**Polar metabolites detected by negative-mode HILIC LC-MS in plasma of lymphoma patients before CAR T-cell therapy who later achieved complete response**

Plasma was drawn from patients with relapsed or refractory large B-cell lymphoma before anti-CD19 CAR T-cell infusion. These patients subsequently had a complete response. Small polar metabolites were measured by untargeted hydrophilic interaction chromatography (HILIC) coupled to mass spectrometry in negative ion mode.

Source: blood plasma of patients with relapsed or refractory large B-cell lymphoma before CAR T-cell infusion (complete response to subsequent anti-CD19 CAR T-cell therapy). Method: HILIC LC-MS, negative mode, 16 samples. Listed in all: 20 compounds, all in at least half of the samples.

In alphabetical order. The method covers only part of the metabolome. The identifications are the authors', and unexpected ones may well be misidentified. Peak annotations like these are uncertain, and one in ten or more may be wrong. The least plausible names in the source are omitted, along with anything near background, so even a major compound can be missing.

- 2-Hydroxybutyric acid
- 2-Hydroxyisobutyric acid
- 4-Hydroxyproline
- Asparagine
- Citrulline
- Cortisone
- Glutamic acid
- Leucine
- LPC 16:0
- LPC O-18:1
- Myristic acid
- N-Acetylasparagine
- PE 34:1
- Pyroglutamic acid
- Serine
- Stearic acid
- Suberic acid
- Taurine
- Valine
- Xanthine

About half of the annotations are amino acids and their derivatives, such as leucine, valine, serine, glutamate, citrulline, 4-hydroxyproline and N-acetylasparagine. Small organic acids including 2-hydroxybutyric acid and suberic acid were also detected, together with a few lipids that are retained on this column.